**PC 18:1_18:3**

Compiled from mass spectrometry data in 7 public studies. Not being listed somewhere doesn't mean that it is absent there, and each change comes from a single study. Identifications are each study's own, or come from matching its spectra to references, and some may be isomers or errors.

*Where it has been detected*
* jejunal contents (Bos taurus)	1 study
* mycelium (Diaporthe nobilis with Bacillus velezensis)	1 study
* rumen fluid (Ovis aries)	1 study
* backfat (Sus scrofa)	1 study
* anther (Triticum aestivum with Fusarium graminearum)	1 study
* fermented mung bean sour liquid (microbial community with Vigna radiata)	1 study
* hindgut (microbial community with Bombus terrestris)	1 study